Intracellular metabolites of the haptophyte Prymnesium polylepis under nutrient-replete culture, targeted negative-mode LC-MS/MS

Cells of the bloom-forming haptophyte Prymnesium (Chrysochromulina) polylepis were grown in nutrient-replete L1 medium, harvested in exponential growth by gentle filtration, and extracted with cold acidified acetonitrile:methanol:water. A targeted mass spectrometry panel run in negative ion mode quantified metabolites as amounts per cell. The cultures were free of other eukaryotes but not of bacteria.

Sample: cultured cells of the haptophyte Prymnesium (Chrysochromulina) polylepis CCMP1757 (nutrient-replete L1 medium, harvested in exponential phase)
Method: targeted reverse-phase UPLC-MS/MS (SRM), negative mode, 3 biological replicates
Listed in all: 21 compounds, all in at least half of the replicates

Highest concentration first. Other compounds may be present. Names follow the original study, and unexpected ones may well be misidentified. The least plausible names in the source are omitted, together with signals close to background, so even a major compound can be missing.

Rank,Metabolite
1,Glutamic acid
2,Uridine
3,Guanosine
4,"2,3-Dihydroxypropane-1-sulfonic acid"
5,Succinic acid
6,Inosine
7,Malic acid
8,Erythrose 4-phosphate
9,2-Oxoglutaric acid
10,Adenine
11,"Fructose 1,6-bisphosphate"
12,Aspartic acid
13,Deoxyguanosine
14,Ribose 5-phosphate
15,NAD+
16,N-Acetylglutamic acid
17,S-Adenosylhomocysteine
18,Xanthine
19,Pantothenic acid
20,UDP-glucose
21,Xanthosine

Glutamate and the nucleosides uridine and guanosine lead the list. 2,3-Dihydroxypropane-1-sulfonate, a C3 sulfonate made by many marine phytoplankton, ranks just behind them. Only compounds included in the targeted panel could be detected.